== Polar root exudate metabolites of field-grown ribwort plantain (Plantago lanceolata) ==

Ribwort plantain is a common rosette-forming forb of European grasslands. Plants grown for about three months in field plots in Germany were carefully dug up, and their roots were washed and left to exude into pure water for two hours. The exudates were dried, derivatized and profiled by gas chromatography–mass spectrometry.

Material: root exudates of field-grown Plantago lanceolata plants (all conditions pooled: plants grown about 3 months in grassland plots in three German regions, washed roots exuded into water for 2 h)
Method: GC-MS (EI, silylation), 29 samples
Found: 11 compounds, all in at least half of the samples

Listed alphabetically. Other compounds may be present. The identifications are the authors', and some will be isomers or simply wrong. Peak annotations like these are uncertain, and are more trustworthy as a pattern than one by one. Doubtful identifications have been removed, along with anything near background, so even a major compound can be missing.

Adenine: found in 16 of 29; Digalactosylglycerol: found in 26 of 29; GABA: found in 25 of 29; Gluconic acid; Melibiose: found in 26 of 29; Pinitol: found in 24 of 29; Rhamnose; scyllo-Inositol: found in 27 of 29; Shikimic acid: found in 24 of 29; Syringic acid: found in 19 of 29.
Xylitol: found in 25 of 29.

The exudate is dominated by carbohydrates and their derivatives, including melibiose, rhamnose, gluconic acid, xylitol and cyclitols. Shikimic acid, the phenolic acid syringic acid and the nonprotein amino acid GABA are also detected. The roots came from non-sterile field soil, so microbes on the root surface may contribute part of what is measured.